== Lipids detected in mouse heart by positive-mode reverse-phase LC-MS/MS (Gpihbp1 knockout and wild-type) ==

Whole hearts from 10-month-old male Gpihbp1 knockout mice and their wild-type littermates were extracted with dichloromethane/methanol and analysed by untargeted reverse-phase LC-MS/MS in positive ion mode. GPIHBP1 shuttles lipoprotein lipase to the capillary lumen, and without it triglyceride-rich lipoproteins cannot be hydrolysed, which causes severe hyperchylomicronemia. Positive mode captures neutral lipids such as triacylglycerols and diacylglycerols alongside choline-containing phospholipids and sphingolipids. This page lists the lipid names reported across both genotypes together, without amounts.

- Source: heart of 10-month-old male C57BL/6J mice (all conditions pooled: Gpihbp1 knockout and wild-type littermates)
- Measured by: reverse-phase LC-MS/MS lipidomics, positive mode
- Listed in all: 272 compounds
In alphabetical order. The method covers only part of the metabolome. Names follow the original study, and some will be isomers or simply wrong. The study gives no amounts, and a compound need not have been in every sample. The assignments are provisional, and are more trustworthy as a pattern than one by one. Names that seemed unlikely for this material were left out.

- Cer 18:1;O2/16:0
- Cer 18:1;O2/18:0
- Cer 18:1;O2/19:0
- Cer 18:1;O2/20:0
- Cer 18:1;O2/22:0
- Cer 18:1;O2/24:0
- Cer 18:1;O2/24:1
- Cer 18:2;O2/20:0
- Cer 18:2;O2/22:0
- Cer 18:2;O2/24:1
- Coenzyme Q10
- Coenzyme Q8
- Coenzyme Q9
- DG 16:0_16:0
- DG 16:0_18:0
- DG 16:0_18:1
- DG 16:0_18:2
- DG 18:0_18:0
- DG 18:0_18:1
- DG 18:0_18:2
- DG 18:0_20:4
- DG 18:0_22:6
- DG 18:1_18:2
- DG 18:1_20:0
- DG 18:1_20:1
- DG 18:1_20:4
- DG 18:1_22:4
- DG 18:1_22:6
- DG 18:2_18:2
- DG 18:2_20:1
- DG 18:2_20:4
- DG 20:1_20:1
- DG 20:1_22:6
- LPC 14:0
- LPC 15:0
- LPC 16:0
- LPC 16:1
- LPC 17:0
- LPC 17:1
- LPC 18:0
- LPC 18:1
- LPC 18:2
- LPC 18:3
- LPC 20:0
- LPC 20:1
- LPC 20:2
- LPC 20:3
- LPC 20:4
- LPC 20:5
- LPC 22:0
- LPC 22:4
- LPC 22:5
- LPC 22:6
- LPC O-16:0
- LPC P-16:0
- LPC P-18:0
- LPC P-18:1
- LPE 16:0
- LPE 17:0
- LPE 18:0
- LPE 18:2
- LPE 20:4
- LPE 22:5
- LPE 22:6
- LPI 18:0
- LPI 20:4
- LPS 22:6
- PC 30:0
- PC 31:0
- PC 32:0
- PC 32:1
- PC 32:2
- PC 33:1
- PC 33:2
- PC 34:0
- PC 34:1
- PC 34:2
- PC 34:3
- PC 34:4
- PC 35:1
- PC 35:2
- PC 35:3
- PC 35:4
- PC 36:1
- PC 36:2
- PC 36:3
- PC 36:4
- PC 36:5
- PC 36:6
- PC 37:1
- PC 37:2
- PC 37:3
- PC 37:4
- PC 37:5
- PC 37:6
- PC 38:2
- PC 38:3
- PC 38:4
- PC 38:5
- PC 38:6
- PC 38:7
- PC 38:8
- PC 39:3
- PC 39:4
- PC 39:5
- PC 39:6
- PC 39:7
- PC 40:3
- PC 40:4
- PC 40:5
- PC 40:6
- PC 40:7
- PC 40:8
- PC 40:9
- PC 41:5
- PC 41:7
- PC 42:10
- PC 42:5
- PC 42:6
- PC 42:7
- PC 42:8
- PC 42:9
- PC 44:10
- PC O-32:0
- PC O-32:1
- PC O-34:0
- PC O-34:1
- PC O-34:2
- PC O-36:0
- PC O-36:1
- PC O-36:2
- PC O-36:4
- PC O-38:2
- PC O-38:4
- PC O-38:6
- PC O-40:5
- PC O-40:6
- PC P-34:2
- PC P-36:2
- PC P-36:4
- PC P-38:4
- PC P-38:6
- PC P-38:7
- PC P-40:3
- PC P-40:6
- PC P-40:7
- PC P-40:8
- PE 16:0_20:4
- PE 16:1_20:4
- PE 17:0_20:4
- PE 18:0_20:4
- PE 18:0_20:5
- PE 18:0_22:5
- PE 18:2_20:4
- PE 20:4_22:6
- PE 34:0
- PE 34:1
- PE 34:2
- PE 34:3
- PE 35:2
- PE 36:1
- PE 36:2
- PE 36:3
- PE 36:4
- PE 37:2
- PE 37:6
- PE 38:1
- PE 38:3
- PE 38:5
- PE 38:7
- PE 39:6
- PE 40:6
- PE 40:7
- PE 40:8
- PE 41:6
- PE 42:6
- PE 42:7
- PE 44:12
- PE O-38:6
- PE O-40:5
- PE O-40:6
- PE P-16:0/20:4
- PE P-16:0/22:6
- PE P-16:0_18:1
- PE P-16:0_18:2
- PE P-16:0_22:4
- PE P-16:1/22:6
- PE P-18:0/22:5
- PE P-18:0/22:6
- PE P-18:0_18:1
- PE P-18:0_18:2
- PE P-18:0_22:4
- PE P-18:1/22:5
- PE P-18:1/22:6
- PE P-18:1_18:2
- PE P-38:4
- PE P-40:3
- PG 18:1_18:2
- PG 18:2_18:2
- PG 34:2
- PG 36:4
- PI 16:0_20:4
- PI 16:0_22:6
- PI 17:0_20:4
- PI 18:0_20:4
- PI 18:0_22:6
- PI 18:1_20:4
- PI 36:2
- PI 36:3
- PI 38:3
- PI 40:5
- PS 40:4
- SM 33:1;O2
- SM 34:0;O2
- SM 34:1;O2
- SM 35:1;O2
- SM 36:0;O2
- SM 36:1;O2
- SM 36:2;O2
- SM 37:1;O2
- SM 37:2;O2
- SM 38:0;O2
- SM 38:1;O2
- SM 38:2;O2
- SM 39:1;O2
- SM 39:2;O2
- SM 40:0;O2
- SM 40:1;O2
- SM 40:2;O2
- SM 41:1;O2
- SM 41:2;O2
- SM 42:1;O2
- SM 42:2;O2
- SM 42:3;O2
- SM 43:1;O2
- TG 14:0_16:0_16:0
- TG 14:0_16:0_16:1
- TG 14:0_16:0_18:2
- TG 15:0_16:0_18:1
- TG 15:0_16:0_18:2
- TG 15:0_18:1_18:1
- TG 15:0_18:2_18:2
- TG 16:0_16:0_16:0
- TG 16:0_16:0_16:1
- TG 16:0_16:0_18:0
- TG 16:0_16:0_18:1
- TG 16:0_16:0_18:3
- TG 16:0_16:0_20:4
- TG 16:0_16:1_18:1
- TG 16:0_17:1_18:2
- TG 16:0_18:0_18:1
- TG 16:0_18:1_18:1
- TG 16:0_18:1_18:2
- TG 16:0_18:1_22:6
- TG 16:0_18:2_18:3
- TG 16:1_16:1_16:1
- TG 16:1_16:1_18:2
- TG 17:0_18:1_18:2
- TG 17:0_18:2_18:2
- TG 18:0_18:0_18:1
- TG 18:0_18:1_18:1
- TG 18:0_18:2_22:6
- TG 18:1_18:1_18:1
- TG 18:1_18:1_18:2
- TG 18:1_18:1_20:1
- TG 18:1_18:1_20:4
- TG 18:1_18:2_18:2
- TG 18:1_18:2_20:1
- TG 18:1_18:2_22:4
- TG 18:1_18:2_22:6
- TG 18:2_18:2_18:2
- TG 18:2_18:2_20:4

Besides the many PC, PE and sphingomyelin species, the list includes numerous triacylglycerols and diacylglycerols, ceramides, and coenzymes Q8, Q9 and Q10; in mice Q9 is the main ubiquinone. Perfusion of the hearts is not reported, and the knockout animals carry large amounts of triglyceride-rich lipoproteins in their blood, so some of the triacylglycerols and lysophosphatidylcholines may come from blood retained in the tissue.